Title: Tunicamycin versus solvent control in shoots of Arabidopsis ire1a ire1b double-mutant seedlings: lipid changes

Seedlings of an Arabidopsis double mutant lacking both IRE1 genes were grown in vitro for 14 days on medium with tunicamycin or DMSO, and their shoots were profiled by lipidomics. Tunicamycin blocks N-glycosylation in the endoplasmic reticulum and causes ER stress. IRE1A and IRE1B are the ER sensors that activate one arm of the plant unfolded protein response.

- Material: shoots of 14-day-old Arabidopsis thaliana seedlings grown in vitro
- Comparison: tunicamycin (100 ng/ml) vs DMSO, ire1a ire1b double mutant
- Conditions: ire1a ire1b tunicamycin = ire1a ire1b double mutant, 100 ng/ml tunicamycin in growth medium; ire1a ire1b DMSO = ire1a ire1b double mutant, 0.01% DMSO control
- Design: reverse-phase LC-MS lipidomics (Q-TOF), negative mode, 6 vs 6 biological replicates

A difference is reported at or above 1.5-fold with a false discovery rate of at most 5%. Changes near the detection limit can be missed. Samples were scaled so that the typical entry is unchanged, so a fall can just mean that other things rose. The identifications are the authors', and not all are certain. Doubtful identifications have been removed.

Of 79 compounds tested, 12 were higher and 1 lower in “ire1a ire1b tunicamycin” than in “ire1a ire1b DMSO”.

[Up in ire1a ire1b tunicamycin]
Metabolite,Fold,Consistent replicates
PE 16:0_11:0;O,2.6-fold,6/6
PE 18:3_11:0;O,2.4-fold,6/6
PE 18:2_11:0;O,2.3-fold,6/6
Cer 18:1;O3/26:0;O,2-fold,6/6
PE 16:0_18:3,1.8-fold,6/6
PG 16:0_18:1,1.8-fold,6/6
PG 16:0_16:0,1.8-fold,6/6
PE 16:0_18:2,1.7-fold,6/6
MGDG 18:3_18:3;O2,1.6-fold,6/6
PE 18:2_18:3,1.6-fold,6/6
PE 18:2_18:2,1.6-fold,6/6
DGDG 16:0_18:3,1.5-fold,6/6

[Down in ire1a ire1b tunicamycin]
Molecule,Fold,Consistent replicates
PC 16:3_18:3,2.1-fold,6/6

Among the increases are PE species carrying a short oxygenated 11:0 chain, which is typical of oxidatively truncated fatty acids, together with several intact PE and PG species. PC 16:3_18:3 decreases. Oxidized acyl-chain assignments from untargeted data are tentative.